# Polar metabolites detected in shoots of Lotus filicaulis grown without added salt

Lotus filicaulis is a wild diploid species closely related to Lotus japonicus. Shoots (leaves, petioles and stems) were harvested from non-nodulated plants after 32 days of cultivation, first on agar and then in soil, with no added NaCl. They were profiled by GC–MS of derivatized polar extracts.

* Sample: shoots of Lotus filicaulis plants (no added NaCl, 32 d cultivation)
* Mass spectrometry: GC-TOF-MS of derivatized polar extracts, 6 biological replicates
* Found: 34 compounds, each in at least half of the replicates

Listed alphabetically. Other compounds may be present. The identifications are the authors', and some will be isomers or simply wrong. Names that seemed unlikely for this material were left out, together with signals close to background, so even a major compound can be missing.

2-Isopropylmalic acid; 3-Cyanoalanine; 4-Hydroxybenzoic acid; 4-Hydroxybutyric acid; 4-Hydroxycinnamic acid; 4-O-Methyl-myo-inositol; Alanine; Azelaic acid; beta-Alanine; Dehydroascorbic acid; Erythritol; Fructose.
Fumaric acid; Galactinol; Galactonic acid; Glucaric acid; Gluconolactone; Glucose; Glutamic acid; Glyceric acid; Glycerophosphoglycerol; Malonic acid; Maltose; Methyl glucoside.
myo-Inositol; Orotic acid; Phosphate; Pinitol; Serine; Spermidine; Succinic acid; Sucrose; Threonine; Trehalose.

Soluble sugars, amino acids, organic acids and cyclitols such as pinitol and 4-O-methyl-myo-inositol make up most of the list. The polyamine spermidine and the cyanide-detoxification product 3-cyanoalanine were also detected.